== Liver lipids in Four Core Genotypes mice and wild-type males, negative mode ==

The Four Core Genotypes mouse model separates gonadal sex from sex-chromosome complement. The testis-determining gene Sry is deleted from the Y chromosome and carried as an autosomal transgene, which yields XX and XY mice with either testes or ovaries. Liver lipids from the four genotypes and from wild-type males were profiled by negative-mode reversed-phase LC-MS/MS.

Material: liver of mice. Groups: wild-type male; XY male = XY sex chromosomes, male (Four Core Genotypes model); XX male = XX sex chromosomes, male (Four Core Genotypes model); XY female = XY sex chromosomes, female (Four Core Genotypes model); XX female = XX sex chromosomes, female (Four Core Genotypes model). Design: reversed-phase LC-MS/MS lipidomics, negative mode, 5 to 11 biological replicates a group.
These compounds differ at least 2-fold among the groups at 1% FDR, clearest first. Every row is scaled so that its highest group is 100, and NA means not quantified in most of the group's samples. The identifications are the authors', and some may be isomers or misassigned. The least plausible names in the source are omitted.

compound,wild-type male,XY male,XX male,XY female,XX female
HexCer 18:1;O2/18:0,16,14,15,86,100
Cer 18:0;O2/18:0,13,13,13,100,71
Cer 18:1;O2/18:0,18,21,18,91,100
Cer 18:1;O2/22:1,75,91,100,30,34
SM 18:1;O2/18:0,39,40,42,97,100
Behenic acid,100,80,75,31,37
Cer 18:1;O2/22:0,100,75,82,41,43
HexCer 18:1;O2/16:0,54,46,42,100,100
FA 22:1,100,66,85,32,37
Cer 18:0;O2/16:0,50,45,45,100,79
PI 16:0_18:2,100,74,76,46,38
HexCer 18:1;O2/23:0,49,47,51,93,100
LPC 18:3,100,61,72,46,56
PC 15:0_18:2,100,100,92,60,50
LPI 18:2,100,67,69,35,42
LPI 16:0,100,79,92,48,46
PE 16:0_16:1,79,97,100,56,38
FA 20:5,100,52,50,43,54
CL 16:1_18:1_18:2_18:2,49,94,100,83,78
FA 18:3,100,50,43,38,50
FA 22:5,100,73,67,44,55
CL 18:1_18:1_18:2_18:2,48,82,80,100,85

Most of the lipids that vary follow gonadal sex rather than chromosomes. Ceramides, hexosylceramides and sphingomyelin with an 18:0 acyl chain are higher in both XX and XY females than in any male group. Ceramides with 22:0 and 22:1 chains, behenic acid and FA 22:1 are higher in all three male groups. Several polyunsaturated free fatty acids are highest in wild-type males, and two cardiolipins are lower in wild-type males than in all Four Core Genotypes groups.